## DG 16:0_20:3

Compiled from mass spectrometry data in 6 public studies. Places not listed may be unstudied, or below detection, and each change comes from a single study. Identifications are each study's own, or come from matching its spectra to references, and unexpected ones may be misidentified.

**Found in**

blood plasma (Homo sapiens): 1 study
bronchial epithelial lining fluid (Homo sapiens): 1 study
blood serum (Homo sapiens): 1 study
EO771 cells (Mus musculus): 1 study
liver (Mus musculus): 1 study

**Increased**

day 7 thrombopoietin culture vs freshly isolated day 0 [megakaryocytes from bone marrow of C57BL/6J mice]: 5.6x (n=3)

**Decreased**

palmitoleic acid (5 µM, 2 days) vs DMSO [mouse EO771 breast cancer cells]: 4.3x (n=3)